BMP 38:5

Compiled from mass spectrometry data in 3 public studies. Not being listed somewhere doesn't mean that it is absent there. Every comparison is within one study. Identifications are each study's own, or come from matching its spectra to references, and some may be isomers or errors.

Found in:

• CHO-K1 cells (Cricetulus griseus) — 1 study
• heart left ventricle (Homo sapiens) — 1 study
• heart (Mus musculus) — 1 study